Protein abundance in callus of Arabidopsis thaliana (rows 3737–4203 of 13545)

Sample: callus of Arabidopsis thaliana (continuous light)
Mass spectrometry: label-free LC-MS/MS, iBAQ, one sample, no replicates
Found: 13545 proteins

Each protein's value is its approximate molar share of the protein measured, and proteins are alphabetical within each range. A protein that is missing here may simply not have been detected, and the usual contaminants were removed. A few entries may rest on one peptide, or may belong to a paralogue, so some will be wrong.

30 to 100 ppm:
Symbol	Accession	Name
At1g11330	Q9SXB8	G-type lectin S-receptor-like serine/threonine-protein kinase At1g11330
At1g73650	AT1G73650	Steroid 5-alpha reductase C-terminal domain-containing protein
At3g04820	AT3G04820	Pseudouridine synthase family protein
At4g31360	AT4G31360	Uncharacterized protein AT4g31360
At5g10060	AT5G10060	Uncharacterized protein At5g10060
At5g52710	AT5G52710	Copper transport protein family
At5g61910	AT5G61910	DCD (Development and Cell Death) domain protein
B''ALPHA	Q9XGR4	Serine/threonine protein phosphatase 2A regulatory subunit B''alpha
CUT1	Q9XF43	3-ketoacyl-CoA synthase 6
HISN5A	P34047	Imidazoleglycerol-phosphate dehydratase 1, chloroplastic
LKR/SDH	Q9SMZ4	Alpha-aminoadipic semialdehyde synthase
MOS4	Q949S9	Pre-mRNA-splicing factor SPF27 homolog
SOT18	Q9C9C9	Cytosolic sulfotransferase 18
SYN4	Q8W1Y0	Sister chromatid cohesion 1 protein 4
TPC1	Q94KI8	Two pore calcium channel protein 1
UBC14	P42747	Ubiquitin-conjugating enzyme E2 14
UBP3	O24454	Ubiquitin carboxyl-terminal hydrolase 3
VIP5	Q9C950	Protein RTF1 homolog

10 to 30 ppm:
Gene name	Accession	Description
AAE15	Q8W471	Long-chain-fatty-acid--[acyl-carrier-protein] ligase AEE15, chloroplastic
ABCB28	Q8LPQ6	ABC transporter B family member 28
ABCC3	Q9LK64	ABC transporter C family member 3
ACA1	Q37145	Calcium-transporting ATPase 1
ACO4	Q06588	1-aminocyclopropane-1-carboxylate oxidase 4
AGD12	Q9FVJ3	ADP-ribosylation factor GTPase-activating protein AGD12
AGD7	O80925	ADP-ribosylation factor GTPase-activating protein AGD7
AHL14	A1L4X7	AT-hook motif nuclear-localized protein 14
AHL20	Q8GWQ2	AT-hook motif nuclear-localized protein 20
AHL27	Q9S7C9	AT-hook motif nuclear-localized protein 27
AHL8	Q9FIR1	AT-hook motif nuclear-localized protein 8
AIH	Q8GWW7	Agmatine deiminase
AIPP3	Q8RXT5	ASI1-immunoprecipitated protein 3
AKR4C9	Q0PGJ6	NADPH-dependent aldo-keto reductase, chloroplastic
ALDH22A1	Q0WSF1	Aldehyde dehydrogenase 22A1
ALG11	Q9XEE9	GDP-Man:Man(3)GlcNAc(2)-PP-Dol alpha-1,2-mannosyltransferase
ALG9	Q9FZ49	Alpha-1,2-mannosyltransferase ALG9
ALIS3	Q9SLK2	ALA-interacting subunit 3
ARID3	Q940Y3	AT-rich interactive domain-containing protein 3
ARID4	Q6NQ79	AT-rich interactive domain-containing protein 4
ARID5	Q0WNR6	AT-rich interactive domain-containing protein 5
ARP	P45951	DNA-(apurinic or apyrimidinic site) endonuclease, chloroplastic
ASG2	Q94BQ3	Protein ALTERED SEED GERMINATION 2
ASIL1	Q9SYG2	Trihelix transcription factor ASIL1
At1g01725	AT1G01725	Uncharacterized protein
At1g02180	AT1G02180	Ferredoxin-like protein
At1g03030	AT1G03030	(thale cress) hypothetical protein
At1g04430	Q940J9	Probable methyltransferase PMT8
At1g05270	AT1G05270	(thale cress) hypothetical protein
At1g06070	AT1G06070	BZIP domain-containing protein
At1g06650	Q8H1S4	1-aminocyclopropane-1-carboxylate oxidase homolog 3
At1g07970	AT1G07970	Cytochrome B561, amino-terminal protein
At1g12380	AT1G12380	DUF7963 domain-containing protein
At1g12830	AT1G12830	F13K23.8 protein
At1g13570	Q9FZ70	F-box/FBD/LRR-repeat protein At1g13570
At1g13730	AT1G13730	At1g13730
At1g15060	AT1G15060	Alpha/beta hydrolase family protein
AT1G15140	AT1G15140	
At1g15230	AT1G15230	Uncharacterized protein
At1g15370	AT1G15370	Coatomer subunit zeta
AT1G15420	AT1G15420	
At1g16860	Q9FZ45	Uncharacterized membrane protein At1g16860
At1g17350	Q9LQI7	Probable complex I intermediate-associated protein 30
At1g17620	AT1G17620	(thale cress) hypothetical protein
At1g19480	AT1G19480	HhH-GPD domain-containing protein
At1g20370	AT1G20370	F14O10.3 protein
At1g20760	AT1G20760	Uncharacterized protein At1g20760
At1g21390	AT1G21390	(thale cress) hypothetical protein
At1g22970	AT1G22970	Cyclin-D1-binding protein
AT1G27540	AT1G27540	
At1g27900	Q93Y16	Probable pre-mRNA-splicing factor ATP-dependent RNA helicase DEAH4
At1g29840	AT1G29840	Alpha/beta-Hydrolases superfamily protein
At1g30680	B5X582	Twinkle homolog protein, chloroplastic/mitochondrial
At1g30820	AT1G30820	CTP synthase
At1g31020	Q93VQ9	Thioredoxin O2, mitochondrial
At1g31130	AT1G31130	Polyadenylate-binding protein 1-B-binding protein
At1g34750	Q9S9Z7	Probable protein phosphatase 2C 10
At1g36050	AT1G36050	Uncharacterized protein At1g36050
At1g42440	AT1G42440	At1g42440/F7F22_7
At1g47840	Q9FZG4	Hexokinase-like 1 protein
At1g48210	AT1G48210	Protein kinase superfamily protein
At1g48950	AT1G48950	Uncharacterized protein
At1g49740	AT1G49740	(thale cress) hypothetical protein
At1g55450	AT1G55450	S-adenosyl-L-methionine-dependent methyltransferases superfamily protein
AT1G56050	AT1G56050	
At1g60620	AT1G60620	DNA-directed RNA polymerases I and III subunit RPAC1
At1g63810	AT1G63810	Nucleolar protein
At1g64110	AT1G64110	AT1G64110 protein
At1g64760	Q6NKW9	Glucan endo-1,3-beta-glucosidase 8
At1g64850	AT1G64850	At1g64850/F13O11_15
At1g67320	Q84WJ2	Probable DNA primase large subunit
At1g72020	AT1G72020	TonB-dependent heme receptor A
At1g72340	AT1G72340	Translation initiation factor eIF2B subunit alpha
At1g72880	AT1G72880	AT1G72880 protein
At1g75170	AT1G75170	Sec14p-like phosphatidylinositol transfer family protein
At1g75980	AT1G75980	Single hybrid motif superfamily protein
At1g76440	AT1G76440	(thale cress) hypothetical protein
At1g80500	AT1G80500	Trafficking protein particle complex subunit 2
At1g80890	AT1G80890	(thale cress) hypothetical protein
At2g03690	Q9ZPR0	Ubiquinone biosynthesis protein COQ4 homolog, mitochondrial
At2g04650	AT2G04650	Uncharacterized protein
At2g16595	AT2G16595	Translocon-associated protein subunit alpha
At2g18400	AT2G18400	Putative ribosomal protein L6
At2g19385	AT2G19385	At2g19385
At2g23090	O64818	Uncharacterized protein At2g23090
At2g23940	AT2G23940	Transmembrane protein
At2g25310	AT2G25310	ER membrane protein complex subunit-like protein (DUF2012)
At2g26780	AT2G26780	ARM repeat superfamily protein
At2g27260	AT2G27260	(thale cress) hypothetical protein
At2g28600	AT2G28600	DEAD/DEAH-box helicase domain-containing protein
At2g30880	AT2G30880	Uncharacterized protein At2g30880
At2g31350	Q9SID3	Hydroxyacylglutathione hydrolase 2, mitochondrial
At2g32170	AT2G32170	Uncharacterized protein At2g32170
At2g35920	F4ILR7	DExH-box ATP-dependent RNA helicase DExH1
At2g36360	AT2G36360	AT2G36360 protein
At2g36885	AT2G36885	Expressed protein
At2g44510	O64885	Protein BCCIP homolog
At3g01590	AT3G01590	glucose-6-phosphate 1-epimerase
At3g01790	AT3G01790	At1g01640
At3g02420	AT3G02420	AT3g02420/F16B3_5
At3g03330	AT3G03330	AT3g03330/T21P5_25
At3g04480	AT3G04480	Diphthine--ammonia ligase
At3g06040	AT3G06040	Ribosomal protein L12/ ATP-dependent Clp protease adaptor protein ClpS family protein
At3g07030	AT3G07030	Alba DNA/RNA-binding protein
At3g07690	Q9S785	Glycerol-3-phosphate dehydrogenase [NAD(+)] At3g07690, cytosolic
At3g09310	Q9SR32	UPF0161 protein At3g09310
AT3G09980	AT3G09980	
At3g13224	AT3G13224	Uncharacterized protein At3g13224
At3g13230	AT3G13230	At3g13230
At3g14920	AT3G14920	Peptide N-acetyl-beta-D-glucosaminyl asparaginase amidase A N-terminal domain-containing protein
At3g15410	AT3G15410	Leucine-rich repeat (LRR) family protein
At3g16565	AT3G16565	Threonyl and alanyl tRNA synthetase second additional domain-containing protein
At3g17365	AT3G17365	S-adenosyl-L-methionine-dependent methyltransferases superfamily protein
At3g19508	Q1G3M2	LYR motif-containing protein At3g19508
At3g23190	AT3G23190	(thale cress) hypothetical protein
At3g26460	AT3G26460	Major latex protein-like
At3g27230	AT3G27230	At3g27230
At3g42630	Q9M2A1	Pentatricopeptide repeat-containing protein At3g42630
At3g47560	AT3G47560	Alpha/beta-Hydrolases superfamily protein
At3g48380	Q9STL8	Probable Ufm1-specific protease
At3g51140	AT3G51140	DnaJ (DUF3353)
AT3G51610	AT3G51610	
At3g52170	AT3G52170	DNA binding protein
At3g52570	AT3G52570	AT3g52570/F22O6_50
AT3G52660	AT3G52660	
AT3G54200	AT3G54200	
At3g54970	AT3G54970	D-aminoacid aminotransferase-like PLP-dependent enzymes superfamily protein
AT3G56750	AT3G56750	
At3g56820	AT3G56820	AT3g56820/T8M16_150
At3g60810	AT3G60810	(thale cress) hypothetical protein
At4g01560	AT4G01560	MEE49
At4g04320	AT4G04320	Malonyl-CoA decarboxylase family protein
At4g04614	AT4G04614	At4g04614
At4g06744	Q8W3M4	Uncharacterized protein At4g06744
At4g08320	AT4G08320	TPR8
At4g10280	AT4G10280	(thale cress) hypothetical protein
At4g12070	AT4G12070	Uncharacterized protein At4g12070/F16J13_140
At4g12640	AT4G12640	Uncharacterized protein At4g12640
At4g13210	Q9SVQ6	Putative pectate lyase 14
At4g15520	AT4G15520	tRNA/rRNA methyltransferase SpoU type domain-containing protein
AT4G17140	AT4G17140	
At4g21520	AT4G21520	Uncharacterized protein
At4g24270	AT4G24270	RRM domain-containing protein
At4g24290	Q9STW5	MACPF domain-containing protein At4g24290
At4g25770	AT4G25770	(thale cress) hypothetical protein
At4g27640	AT4G27640	AT4G27640 protein
At4g28706	AT4G28706	PfkB-like carbohydrate kinase family protein
At4g32960	AT4G32960	BRISC and BRCA1-A complex member 1
At4g33540	AT4G33540	Metallo-beta-lactamase family protein
At4g36210	AT4G36210	Transmembrane/coiled-coil protein (DUF726)
At4g39675	AT4G39675	Uncharacterized protein
AT4G39960	AT4G39960	
At5g02570	Q9LZ45	Histone H2B.9
At5g06660	AT5G06660	Calcium load-activated calcium channel
At5g06830	Q9FG23	CDK5RAP3 protein homolog
At5g07360	AT5G07360	Amidase family protein
At5g07860	AT5G07860	HXXXD-type acyl-transferase family protein
AT5G09840	AT5G09840	
At5g11730	AT5G11730	At5g11730
At5g12190	Q9FMP4	Splicing factor 3B subunit 6-like protein
At5g12950	AT5G12950	Proline-tRNA ligase (DUF1680)
At5g13560	AT5G13560	At5g13560
At5g14600	AT5G14600	tRNA (adenine(58)-N(1))-methyltransferase
At5g15750	AT5G15750	U3 small nucleolar ribonucleoprotein protein IMP3
AT5G16280	AT5G16280	
At5g17060	AT5G17060	ADP-ribosylation factor
At5g17190	AT5G17190	Endoplasmic reticulum transmembrane protein
At5g19300	AT5G19300	At5g19300
At5g19860	AT5G19860	Uncharacterized protein
At5g22100	Q9C578	Probable RNA 3'-terminal phosphate cyclase-like protein
At5g24165	AT5G24165	(thale cress) hypothetical protein
At5g24260	AT5G24260	At5g24260
At5g25070	AT5G25070	Neurofilament light protein
At5g27410	Q9ASR4	Branched-chain-amino-acid aminotransferase-like protein 2
At5g28830	AT5G28830	Calcium-binding EF hand family protein
At5g30495	AT5G30495	Fcf2 pre-rRNA processing protein
At5g35735	Q9FKH6	Cytochrome b561 and DOMON domain-containing protein At5g35735
At5g40190	AT5G40190	RNA ligase/cyclic nucleotide phosphodiesterase family protein
At5g42470	AT5G42470	BRISC and BRCA1-A complex member 2
AT5G43400	AT5G43400	
At5g45160	Q9FKE9	Protein ROOT HAIR DEFECTIVE 3 homolog 2
At5g45170	AT5G45170	Haloacid dehalogenase-like hydrolase (HAD) superfamily protein
AT5G46840	AT5G46840	
At5g48440	AT5G48440	FAD-dependent oxidoreductase domain-containing protein 1
AT5G50310	AT5G50310	
AT5G51080	AT5G51080	
At5g53180	Q9FGL9	Polypyrimidine tract-binding protein homolog 2
At5g55125	AT5G55125	Ribosomal protein L31
At5g58190	AT5G58190	YTH domain-containing family protein
At5g59460	AT5G59460	Scarecrow-like transcription factor 11 (SCL11)
At5g63670	Q94C60	Transcription elongation factor SPT4 homolog 2
At5g65950	AT5G65950	Uncharacterized protein At5g65950
At5g65960	AT5G65960	Uncharacterized protein
At5g67150	AT5G67150	HXXXD-type acyl-transferase family protein
ATG18A	Q93VB2	Autophagy-related protein 18a
ATG7	Q94CD5	Ubiquitin-like modifier-activating enzyme atg7
ATR1	Q9SB48	NADPH--cytochrome P450 reductase 1
AXL1	Q9ZV69	NEDD8-activating enzyme E1 regulatory subunit AXL
BIG	Q9SRU2	Auxin transport protein BIG
BIO2	P54967	Biotin synthase, mitochondrial
CAF1-7	Q9SKZ2	Probable CCR4-associated factor 1 homolog 7
CALS10	Q9SJM0	Callose synthase 10
CAR11	Q9FIK8	Protein C2-DOMAIN ABA-RELATED 11
CASP	Q9LS42	Protein CASP
CBSCBSPB1	Q9FMV3	CBS domain-containing protein CBSCBSPB1
CDC73	Q9LJ87	Protein CDC73 homolog
CID4	Q94AM9	Polyadenylate-binding protein-interacting protein 4
CID7	O64843	Polyadenylate-binding protein-interacting protein 7
CIP1	F4JZY1	COP1-interactive protein 1
CK1	Q9M9H6	Probable choline kinase 1
CKB1	P40228	Casein kinase II subunit beta-1
CKL2	Q9CAI5	Casein kinase 1-like protein 2
CLASP	Q8RWY6	CLIP-associated protein
CLPB4	Q8VYJ7	Chaperone protein ClpB4, mitochondrial
CLPT2	Q8GW78	ATP-dependent Clp protease ATP-binding subunit CLPT2, chloroplastic
CLPX1	Q9FK07	CLP protease regulatory subunit CLPX1, mitochondrial
CM2	Q9S7H4	Chorismate mutase 2
CML50	Q9FYE4	Probable calcium-binding protein CML50
COBL7	Q8GZ17	COBRA-like protein 7
COG3	F4HQ84	Conserved oligomeric Golgi complex subunit 3
COG7	Q9FGN0	Conserved oligomeric Golgi complex subunit 7
COI1	O04197	Coronatine-insensitive protein 1
COQ5	Q9LVC8	2-methoxy-6-polyprenyl-1,4-benzoquinol methylase, mitochondrial
COX6A	Q9T070	Cytochrome c oxidase subunit 6a, mitochondrial
CP29A	Q43349	29 kDa ribonucleoprotein, chloroplastic
CPK1	Q06850	Calcium-dependent protein kinase 1
CPK6	Q38872	Calcium-dependent protein kinase 6
CPL1	Q5YDB6	RNA polymerase II C-terminal domain phosphatase-like 1
CURT1D	Q8LDD3	Protein CURVATURE THYLAKOID 1D, chloroplastic
CYP63	Q9LY75	Peptidyl-prolyl cis-trans isomerase CYP63
DDB2	Q6NQ88	Protein DAMAGED DNA-BINDING 2
DEGP14	Q3E6S8	Putative protease Do-like 14
DGAT2	Q9ASU1	Diacylglycerol O-acyltransferase 2
DOT2	Q9LFE0	SART-1 family protein DOT2
DRP2A	Q9SE83	Dynamin-2A
DRT111	P42698	DNA-damage-repair/toleration protein 111
ECA4	Q9XES1	Calcium-transporting ATPase 4, endoplasmic reticulum-type
ECH	Q8LEK2	Golgi apparatus membrane protein-like protein ECHIDNA
EHD1	Q94CF0	EH domain-containing protein 1
EIF(ISO)4G2	O82233	Eukaryotic translation initiation factor isoform 4G-2
EIF4B3	Q9SZP8	Eukaryotic translation initiation factor 4B3
ELM1	Q93YN4	Mitochondrial fission protein ELM1
EMB2769	AT3G13200	
EML1	Q9C7C4	Protein EMSY-LIKE 1
EML3	F4K2F0	Protein EMSY-LIKE 3
ENY	Q9LVQ7	Zinc finger protein ENHYDROUS
EOL1	F4JF14	Protein ENHANCER OF LHP1 1
EPSIN2	Q67YI9	Clathrin interactor EPSIN 2
ERABP1	P33487	Auxin-binding protein 1
ERF1-3	P35614	Eukaryotic peptide chain release factor subunit 1-3
ETG1	Q501D5	Mini-chromosome maintenance complex-binding protein
EXPA20	Q9SZM1	Expansin-A20
FATA2	Q9SV64	Oleoyl-acyl carrier protein thioesterase 2, chloroplastic
FDH	Q570B4	3-ketoacyl-CoA synthase 10
FDM1	Q9S9P3	Factor of DNA methylation 1
FER2	Q9SRL5	Ferritin-2, chloroplastic
FH	Q9ZR07	Frataxin, mitochondrial
FHA2	Q9SFV2	FHA domain-containing protein FHA2
FKBP42	Q9LDC0	Peptidyl-prolyl cis-trans isomerase FKBP42
FKBP65	Q9FJL3	Peptidyl-prolyl cis-trans isomerase FKBP65
FMOGS-OX5	A8MRX0	Flavin-containing monooxygenase FMO GS-OX5
FTIP3	Q9M2R0	FT-interacting protein 3
GC6	B0F9L4	Golgin candidate 6
GGP3	Q9M0A5	Gamma-glutamyl peptidase 3
GH3.1	O82333	Probable indole-3-acetic acid-amido synthetase GH3.1
GID8	Q84WK5	Protein GID8 homolog
GLYK	Q944I4	D-glycerate 3-kinase, chloroplastic
gpmA2	F4I8M8	2,3-bisphosphoglycerate-dependent phosphoglycerate mutase 2
GRV2	F4IVL6	DnaJ homolog subfamily C GRV2
GSNAP	Q9SPE5	Gamma-soluble NSF attachment protein
GTS1	Q944S2	WD repeat-containing protein GTS1
GULLO5	O81030	L-gulonolactone oxidase 5
HDA6	Q9FML2	Histone deacetylase 6
HERK1	Q9LX66	Receptor-like protein kinase HERK 1
HIC	Q9ZUZ0	3-ketoacyl-CoA synthase 13
HISN1A	Q9S762	ATP phosphoribosyltransferase 1, chloroplastic
HOS1	Q84JU6	E3 ubiquitin-protein ligase HOS1
HTH	Q9S746	Protein HOTHEAD
HUA1	Q941Q3	Zinc finger CCCH domain-containing protein 37
IAR1	Q9M647	IAA-alanine resistance protein 1
IPUT1	Q8GWB7	Inositol phosphorylceramide glucuronosyltransferase 1
IQD28	Q8GZ87	Protein IQ-DOMAIN 28
KAKU4	Q949W6	Protein KAKU4
KEG	Q9FY48	E3 ubiquitin-protein ligase KEG
KELP	O65155	RNA polymerase II transcriptional coactivator KELP
KOC1	Q8RWX4	Protein KINASE OF THE OUTER CHLOROPLAST MEMBRANE 1
KOR	Q38890	Endoglucanase 25
KU70	Q9FQ08	ATP-dependent DNA helicase 2 subunit KU70
LHT1	Q9FKS8	Lysine histidine transporter 1
LIGB	Q949R4	Extradiol ring-cleavage dioxygenase
LPAT2	Q8LG50	1-acyl-sn-glycerol-3-phosphate acyltransferase 2
LPCAT1	F4IDU4	Lysophospholipid acyltransferase 1
LPPG	Q6NLA5	Lipid phosphate phosphatase gamma
LSF2	Q9SRK5	Phosphoglucan phosphatase LSF2, chloroplastic
LSH3	O82268	Protein LIGHT-DEPENDENT SHORT HYPOCOTYLS 3
LSM3A	Q9LMN4	Sm-like protein LSM3A
LST8-1	Q9LV27	Target of rapamycin complex subunit LST8-1
LUG	Q9FUY2	Transcriptional corepressor LEUNIG
LWD1	Q9LPV9	WD repeat-containing protein LWD1
MEBL	Q8LPT3	Membrane protein of ER body-like protein
MED25	Q7XYY2	Mediator of RNA polymerase II transcription subunit 25
MED9	Q8RWA2	Mediator of RNA polymerase II transcription subunit 9
MFP1	Q9LW85	MAR-binding filament-like protein 1
MitHPPK/DHPS	Q9SZV3	Folate synthesis bifunctional protein, mitochondrial
MKK4	O80397	Mitogen-activated protein kinase kinase 4
MLO1	O49621	MLO-like protein 1
MSSP2	Q8LPQ8	Monosaccharide-sensing protein 2
MTN1	Q9T0I8	5'-methylthioadenosine nucleosidase
MTPC4	Q8H1G3	Metal tolerance protein C4
MTV1	Q9C5H4	Protein MODIFIED TRANSPORT TO THE VACUOLE 1
MVD2	F4JCU3	Diphosphomevalonate decarboxylase MVD2, peroxisomal
NAA20	Q8LGI8	N-terminal acetyltransferase B complex catalytic subunit NAA20
NCER1	F4HQM3	Neutral ceramidase 1
NDT2	Q8RWA5	Nicotinamide adenine dinucleotide transporter 2, mitochondrial
NF-YB11	Q9ZQH2	DNA polymerase II subunit B4
NHL1	Q9SRN0	NDR1/HIN1-like protein 1
NHL10	Q9SJ52	NDR1/HIN1-like protein 10
NIA1	P11832	Nitrate reductase [NADH] 1
NIFU5	Q9C8J2	NifU-like protein 5, mitochondrial
NMT2	Q944H0	Phosphoethanolamine N-methyltransferase 2
NOF1	Q8H1E7	Protein NUCLEOLAR FACTOR 1
NRPB7	P38421	DNA-directed RNA polymerase II subunit 7
NRPB9A	Q6NLH0	DNA-directed RNA polymerases II, IV and V subunit 9A
NTRC	O22229	NADPH-dependent thioredoxin reductase 3
NUP1	Q9CAF4	Nuclear pore complex protein NUP1
NUP133	F4IGA5	Nuclear pore complex protein NUP133
NUP205	F4KBW6	Nuclear pore complex protein NUP205
NUP214	F4I1T7	Nuclear pore complex protein NUP214
NUP96	Q8LLD0	Nuclear pore complex protein NUP96
OBE2	Q9LUB7	Protein OBERON 2
OEP21B	Q9FPG2	Outer envelope pore protein 21B, chloroplastic
OSB3	Q8GWJ4	Protein OSB3, chloroplastic/mitochondrial
OXA1	Q42191	Mitochondrial inner membrane protein OXA1
PAGR	Q9LIN9	Protein PECTIC ARABINOGALACTAN SYNTHESIS-RELATED
PDAT1	Q9FNA9	Phospholipid:diacylglycerol acyltransferase 1
PDF1.1	P30224	Defensin-like protein 13
PDIL2-2	Q9MAU6	Protein disulfide-isomerase like 2-2
PDL2	Q6QJ72	Pterin-4-alpha-carbinolamine dehydratase 2, mitochondrial
PDS5E	Q9S9P0	Sister chromatid cohesion protein PDS5 homolog E
PER73	Q43873	Peroxidase 73
PEX14	Q9FXT6	Peroxisomal membrane protein PEX14
PEX4	Q8LGF7	Protein PEROXIN-4
PIMT1	Q42539	Protein-L-isoaspartate O-methyltransferase 1
PLMT	Q9SAH5	Phosphatidyl-N-methylethanolamine N-methyltransferase
PMAT2	Q9LRQ8	Phenolic glucoside malonyltransferase 2
PME32	Q9LXK7	Probable pectinesterase/pectinesterase inhibitor 32
PME33	Q9STY3	Probable pectinesterase/pectinesterase inhibitor 33
PNG1	Q9FGY9	Peptide-N(4)-(N-acetyl-beta-glucosaminyl)asparagine amidase
POLD2	O48520	DNA polymerase delta small subunit
PP16-1	Q9M2T2	16 kDa phloem protein 1
PP16-2	Q9C8S6	16 kDa phloem protein 2
PP2A2	Q07098	Serine/threonine-protein phosphatase PP2A-2 catalytic subunit
PPA4	Q9LFF9	Soluble inorganic pyrophosphatase 4
PRN2	Q9ZW82	Pirin-like protein 2
PRP3	Q9LZJ7	Proline-rich protein 3
PRP38	Q8LB54	Pre-mRNA-splicing factor 38
PSD	Q7PC79	Exportin-T
PVA21	Q9LVU1	Vesicle-associated protein 2-1
PVA22	B9DHD7	Vesicle-associated protein 2-2
PVA41	Q1ECE0	Vesicle-associated protein 4-1
PYL2	O80992	Abscisic acid receptor PYL2
PYM	Q9LPZ4	Partner of Y14 and mago
QSOX2	Q9ZU40	Sulfhydryl oxidase 2
RABA1D	Q9SN35	Ras-related protein RABA1d
RABD1	Q9ZRE2	Ras-related protein RABD1
RABE1A	O24466	Ras-related protein RABE1a
RABG3A	Q948K8	Ras-related protein RABG3a
RANBPM	F4HYD7	Ran-binding protein M homolog
RAPTOR1	Q93YQ1	Regulatory-associated protein of TOR 1
RAR1	Q9SE33	Cysteine and histidine-rich domain-containing protein RAR1
RBM25	Q8VY15	RNA-binding motif protein 25
RBR1	Q9LKZ3	Retinoblastoma-related protein 1
RCF3	Q8W4B1	RNA-binding KH domain-containing protein RCF3
RD19C	Q9SUL1	Probable cysteine protease RD19C
RFS5	Q9FND9	Probable galactinol--sucrose galactosyltransferase 5
RH12	Q9M2E0	DEAD-box ATP-dependent RNA helicase 12
RH14	Q8H136	DEAD-box ATP-dependent RNA helicase 14
RH29	O49289	Putative DEAD-box ATP-dependent RNA helicase 29
RNP1	Q8W034	Heterogeneous nuclear ribonucleoprotein 1
ROS3	Q9FGT1	Protein REPRESSOR OF SILENCING 3
RPA3A	Q9LXK1	Replication protein A 14 kDa subunit A
RPN2B	Q9MAT0	26S proteasome non-ATPase regulatory subunit 1 homolog B
RPS10A	Q9SW09	Small ribosomal subunit protein eS10z
rps18	P56807	Small ribosomal subunit protein bS18c
RPS2D	Q9SCM3	Small ribosomal subunit protein uS5w
rps3	P56798	Small ribosomal subunit protein uS3c
RPT4B	Q9MAK9	26S proteasome regulatory subunit S10B homolog B
RRC1	Q9C5J3	Protein RRC1
RRP45B	Q9M209	Exosome complex component RRP45B
SAC6	Q7X911	Phosphoinositide phosphatase SAC6
SAC7	Q9C5G5	Phosphoinositide phosphatase SAC7
SAT3	Q39218	Serine acetyltransferase 3, mitochondrial
SAT5	Q42538	Serine acetyltransferase 5
SCAMP4	Q9C6X2	Secretory carrier-associated membrane protein 4
SCC3	O82265	Sister-chromatid cohesion protein 3
SCD1	Q8RXA7	DENN domain and WD repeat-containing protein SCD1
SEC3A	Q9SX85	Exocyst complex component SEC3A
SIA1	Q8VZJ0	Sialyltransferase-like protein 1
sks12	AT1G55570	
SMU2	O48713	Suppressor of mec-8 and unc-52 protein homolog 2
SOT15	Q8L5A7	Cytosolic sulfotransferase 15
SPPA	Q9C9C0	Serine protease SPPA, chloroplastic
SR	Q2PGG3	Serine racemase
SSL7	Q9SD04	Protein STRICTOSIDINE SYNTHASE-LIKE 7
STY17	Q8RWL6	Serine/threonine-protein kinase STY17
SUVH3	Q9C5P4	Histone-lysine N-methyltransferase, H3 lysine-9 specific SUVH3
SWI3C	Q9XI07	SWI/SNF complex subunit SWI3C
SYCO	F4IPY2	Cysteine--tRNA ligase, chloroplastic/mitochondrial
SYD	F4IHS2	Chromatin structure-remodeling complex protein SYD
SYP32	Q9LK09	Syntaxin-32
TAAC	Q9M024	Thylakoid ADP,ATP carrier protein, chloroplastic
TAF15	Q9AST1	Transcription initiation factor TFIID subunit 15
TCP8	Q9C518	Transcription factor TCP8
TGA6	Q39140	Transcription factor TGA6
TGG4	Q8GRX1	Myrosinase 4
TIC55	Q9SK50	Protein TIC 55, chloroplastic
TIM22-4	A1XJK0	Mitochondrial import inner membrane translocase subunit TIM22-4
TMKL1	P33543	Putative kinase-like protein TMKL1
TOL3	Q9LPL6	TOM1-like protein 3
TOM20-4	P82805	Mitochondrial import receptor subunit TOM20-4
TOM40-2	Q9SX55	Probable mitochondrial import receptor subunit TOM40-2
TOP1A	P30181	DNA topoisomerase 1 alpha
TPR1	Q0WV90	Topless-related protein 1
TPS6	Q94AH8	Alpha,alpha-trehalose-phosphate synthase [UDP-forming] 6
TRM11	AT3G26410	
TRPA1	O22765	Tryptophan synthase alpha chain
TRS120	Q9FY61	Trafficking protein particle complex II-specific subunit 120 homolog
TRS130	F4K0C4	Trafficking protein particle complex II-specific subunit 130 homolog
TTM1	Q9C9B9	Inorganic pyrophosphatase TTM1
UBC7	Q42540	Ubiquitin-conjugating enzyme E2 7
UBP5	O22207	Ubiquitin carboxyl-terminal hydrolase 5
UDP-GALT1	Q9C521	UDP-galactose transporter 1
UGT73B2	Q94C57	UDP-glucosyl transferase 73B2
UGT74D1	Q9SKC5	UDP-glycosyltransferase 74D1
UGT88A1	Q9LK73	UDP-glycosyltransferase 88A1
UMK1	Q8VY84	Probable UMP-CMP kinase 1
UPF2	F4IUX6	Regulator of nonsense transcripts UPF2
VCR	Q9LTT9	Varicose-related protein
VIP6	B5X0I6	Protein CTR9 homolog
VPS35A	Q7X659	Vacuolar protein sorting-associated protein 35A
VPS35C	A8R7K9	Vacuolar protein sorting-associated protein 35C
VPS54	F4JT76	Vacuolar protein sorting-associated protein 54, chloroplastic
VPS9A	Q9LT31	Vacuolar protein sorting-associated protein 9A
WDR26	Q9FNN2	WD repeat-containing protein 26 homolog
WIT1	Q8L7E5	WPP domain-interacting tail-anchored protein 1
WRKY4	Q9XI90	Probable WRKY transcription factor 4
XXT1	Q9LZJ3	Xyloglucan 6-xylosyltransferase 1
YIP4B	Q93VH1	Protein YIP4b
ZDP	Q84JE8	Polynucleotide 3'-phosphatase ZDP